Title: Metabolite changes in Lactococcus lactis whey after 72 h growth of Acetobacter fabarum versus mock incubation

Cell-free whey from cow milk fermented for 72 hours by Lactococcus lactis was split in two. One half was inoculated with the kefir acetic acid bacterium Acetobacter fabarum and the other was left uninoculated. Both were kept at 30 °C for a further 72 hours. Comparing them isolates what A. fabarum consumes from, and releases into, the whey left by the lactic acid bacterium.

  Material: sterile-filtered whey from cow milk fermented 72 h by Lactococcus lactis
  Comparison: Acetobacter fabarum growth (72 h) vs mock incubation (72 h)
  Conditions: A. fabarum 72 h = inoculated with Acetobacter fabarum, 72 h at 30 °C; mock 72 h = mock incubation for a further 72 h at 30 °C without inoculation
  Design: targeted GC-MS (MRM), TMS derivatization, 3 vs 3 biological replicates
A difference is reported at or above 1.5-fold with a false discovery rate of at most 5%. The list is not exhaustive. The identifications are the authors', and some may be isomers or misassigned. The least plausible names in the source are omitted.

Of 41 compounds tested, 6 were higher and 8 lower in “A. fabarum 72 h” than in “mock 72 h”.

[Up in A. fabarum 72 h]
  Fumaric acid [240x, 3/3 agree]
  Spermidine [150x, 3/3 agree]
  Valine [4.6x, 3/3 agree]
  Isoleucine [4.5x, 3/3 agree]
  Putrescine [2x, 3/3 agree]
  Leucine [1.7x, 3/3 agree]

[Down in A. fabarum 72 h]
  Proline [88x, 3/3 agree]
  GABA [10x, 3/3 agree]
  Glycerol [7.8x, 3/3 agree]
  Glycine [3.2x, 3/3 agree]
  Aspartic acid [2.8x, 3/3 agree]
  Glucose [1.8x, 3/3 agree]
  Alanine [1.6x, 3/3 agree]
  Glutamic acid [1.6x, 3/3 agree]

Fumaric acid and spermidine rise by two orders of magnitude, and the branched-chain amino acids valine, isoleucine and leucine also increase. Proline, GABA and glycerol fall sharply, which fits A. fabarum drawing on compounds left in the whey. The largest folds involve compounds close to the detection limit on one side, so their size is imprecise.